# Lipids identified in Escherichia coli cell pellets from three strains grown in minimal and rich media

Three Escherichia coli strains were grown to late stationary phase in either M9 minimal medium or tryptic soy broth. The strains were the reference strain ATCC 25922, an enteropathogenic O127:H6 strain and an enterohaemorrhagic O157:H7 strain. Cell pellets were extracted for lipids either directly or after methanol-based quenching. The extracts were analysed by reversed-phase LC-MS/MS in positive and negative ion modes.

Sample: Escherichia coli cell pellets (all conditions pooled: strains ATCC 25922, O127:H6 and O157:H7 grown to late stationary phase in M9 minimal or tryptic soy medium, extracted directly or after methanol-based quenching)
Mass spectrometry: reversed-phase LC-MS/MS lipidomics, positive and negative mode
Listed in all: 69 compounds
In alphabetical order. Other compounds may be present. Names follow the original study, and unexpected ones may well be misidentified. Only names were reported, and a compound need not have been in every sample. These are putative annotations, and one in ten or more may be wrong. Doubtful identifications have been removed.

CL 14:0_16:0_16:1_18:1
CL 16:0_16:0_16:1_18:1
CL 16:0_16:1_16:1_18:1
CL 16:0_16:1_18:1_18:1
CL 16:0_18:1_18:1_18:1
CL 16:1_16:1_18:1_18:1
CL 16:1_18:1_18:1_18:1
CL 17:1_17:1_18:1_19:1
CL 18:1_18:1_18:1_18:1
CL 64:4
CL 65:2
CL 65:3
CL 67:2
CL 67:3
CL 69:2
CL 69:3
CL 71:3
CL 72:3
Coenzyme Q8
Demethylmenaquinone-7
Demethylmenaquinone-8
DG 32:1
DG 33:1
DG 34:1
DG 35:1
DG 36:2
FA 14:0;O
FA 17:1
FA 19:1
LPE 16:0
LPE 16:1
LPE 17:1
LPE 18:1
LPE 19:1
Menaquinone 8
MLCL 16:0_16:1_18:1
Myristic acid
PA 16:1_17:1
PA 16:1_18:1
PA 34:1
PE 14:0_18:1
PE 16:0_17:1
PE 16:0_18:1
PE 16:0_19:1
PE 16:1_17:1
PE 16:1_18:1
PE 17:1_18:1
PE 18:0_18:1
PE 18:1_19:1
PE 30:1
PE 31:1
PE 32:2
PE 36:2
PG 14:0_16:0
PG 14:0_16:1
PG 14:0_17:0
PG 16:0_16:0
PG 16:0_16:1
PG 16:0_17:0
PG 16:0_19:1
PG 16:1_16:1
PG 16:1_17:1
PG 16:1_18:1
PG 17:1_18:1
PG 33:1
Stearic acid
Ubiquinol-8
Undecaprenol
Undecaprenyl phosphate

Most names belong to phosphatidylethanolamine, phosphatidylglycerol and cardiolipin, the main phospholipids of the E. coli envelope, along with their lyso forms and precursors. The 17:1 and 19:1 acyl chains have the same formula as the cyclopropane fatty acids that E. coli builds up in stationary phase, so they probably are these. Also listed are the respiratory quinones ubiquinone-8, menaquinone-8 and demethylmenaquinones, as well as undecaprenyl phosphate, the lipid carrier used in cell wall synthesis.